Title: Metabolites in fruits of Oldenlandia corymbosa (positive-ion mode)

Oldenlandia corymbosa is a Rubiaceae herb closely related to the medicinal O. diffusa. Fruits were collected at flowering from nursery-grown plants, each sample pooling six plants, and measured by widely targeted UPLC-MS/MS in multiple reaction monitoring mode.

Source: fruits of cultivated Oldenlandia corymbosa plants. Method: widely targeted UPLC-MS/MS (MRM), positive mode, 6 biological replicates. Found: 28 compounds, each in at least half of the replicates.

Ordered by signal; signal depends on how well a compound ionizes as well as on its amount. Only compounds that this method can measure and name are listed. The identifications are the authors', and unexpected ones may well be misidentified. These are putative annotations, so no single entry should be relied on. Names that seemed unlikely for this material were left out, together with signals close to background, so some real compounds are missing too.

- Scopoletin (tentative)
- Betaine
- Luteolin 7-glucoside (tentative)
- 1-Hydroxy-2-methylanthraquinone (tentative)
- Pipecolic acid
- Neochlorogenic acid
- Nicotianamine
- Choline
- Rutin
- 2-Aminoadipic acid
- Cyanidin 3-glucoside
- 1,3-Dihydroxy-2-methoxymethyl-9,10-anthraquinone (tentative)
- Benzoic acid
- 4-Hydroxycinnamic acid
- Spermine
- 4,5-Dicaffeoylquinic acid
- Dehydroscandoside
- Cycloartenol
- Methylasperuloside
- Tyramine
- Apigenin 7-glucoside (tentative)
- Epicatechin
- Catechin
- Caffeylscandoside
- Acetoxypaederoside
- N-Acetylputrescine
- Agmatine
- Putrescine

Scopoletin (tentative), a coumarin, and the osmolyte betaine stand at the top, followed by luteolin 7-glucoside. Anthraquinones are also present, such as tentatively identified 1-hydroxy-2-methylanthraquinone and 1,3-dihydroxy-2-methoxymethyl-9,10-anthraquinone.